# Small molecules in serum of control male Sprague-Dawley rats (positive-ion LC-MS)

Male Sprague-Dawley rats were given warm distilled water by mouth twice daily for 12 days, serving as the untreated comparison in a study of Qingfei Paidu decoction, a traditional Chinese herbal formula used for viral pneumonia. Blood was drawn from the abdominal aorta under anaesthesia and allowed to clot. Serum extracts were profiled by untargeted liquid chromatography–mass spectrometry in positive-ion mode, with identities assigned by matching to metabolite databases.

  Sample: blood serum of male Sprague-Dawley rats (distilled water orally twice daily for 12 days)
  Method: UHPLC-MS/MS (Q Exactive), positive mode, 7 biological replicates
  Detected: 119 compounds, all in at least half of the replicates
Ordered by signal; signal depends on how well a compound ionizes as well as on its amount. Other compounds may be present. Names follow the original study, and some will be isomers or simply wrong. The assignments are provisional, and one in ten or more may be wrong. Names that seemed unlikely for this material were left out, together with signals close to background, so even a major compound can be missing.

Carnitine; LPC 16:0; Creatine; LPC 18:0; Creatinine; LPC 18:2; LPC 20:4; PC 18:1_18:1; N1-Methyl-4-pyridone-3-carboxamide; Trigonelline; LPC 18:1; Isoleucine; Phenylalanine; 4-Guanidinobutanoic acid; PC 18:1_22:5; PC 16:0_22:5; SM 18:1;O2/24:1; LPC 22:6; Trimethylamine N-oxide.
LPC 15:0; LPC 17:0; N-Acetylalanine; CAR 3:0; Threonine; LPC 16:1; 1-Methylnicotinamide; CAR 4:0; Lysine; N-Acetylornithine; LPC 14:0; Methionine; LPE 16:0; Guanidoacetic acid; PC 15:0_18:2; LPC 20:2; CAR 16:0; LPC 20:0; SM 18:0;O2/18:1.
PC 18:1_22:6; PC 20:4/P-18:0; PC 14:0_18:1; Choline; SM 18:1;O2/22:0; Uracil; Pipecolic acid; Pantothenic acid; Daidzein; PC 16:0_16:0; Pyridoxal; SM 18:1;O2/18:1; PC O-16:0/20:5; PC 16:1_16:1; LPE 18:2; PE P-18:1_20:3; Ornithine; Kynurenine; PC P-18:1/18:2.
Genistein; PC P-18:0_20:5; CAR 18:2; PC 16:1_22:5; CAR 18:1; CAR 14:0; Glutamic acid; LPE 18:1; LPE 20:4; N6-Methyladenosine; SM 18:1;O2/14:0; PE P-18:1/20:4; PC 18:0_P-16:0; SM 18:1;O2/20:0; beta-Alanine; Kynurenic acid; Hypoxanthine; LPC 22:4; PC 14:0_16:0.
Nicotinamide; Nicotinic acid; PE P-18:0/22:4; PE P-18:1/20:5; LPC P-18:1; Glutamine; gamma-Glu-Ile; Xanthine: seen in 5 of 7; PC P-18:1_22:5; 5'-Methylthioadenosine; Glycine; Stachydrine; Hypotaurine; Deoxycarnitine; CAR 14:1; Proline; Pyridoxamine; Valerylglycine; CAR 6:0.
PC P-18:0_22:4; CAR 16:1; N-Acetylputrescine; N6-Acetyllysine; Serotonin; 5-Hydroxyindoleacetic acid; PC 22:5/P-18:0; PC P-18:0_16:1; Sphinganine; Hexanoylglycine; N-Acetyltryptophan; CAR 8:0; Ile-Ala; LPC 18:3; PE P-18:1_18:2; PC P-18:1/22:6; Pro-Val; Cholic acid; Phenylacetylglycine: seen in 4 of 7.
Indoxyl sulfate; Val-Val; Ile-Ile; Pro-Phe; Sphingosine.

Carnitine, creatine and lysophosphatidylcholines carrying 16:0, 18:0, 18:2 and 20:4 chains give the strongest signals, alongside creatinine and the nicotinamide breakdown product N1-methyl-4-pyridone-3-carboxamide. Acylcarnitines of several chain lengths and many phosphatidylcholine, plasmalogen and sphingomyelin species are also detected. Daidzein, genistein and stachydrine are plant-derived compounds that most likely come from the standard chow diet; intensities reflect ionisation efficiency as well as amount.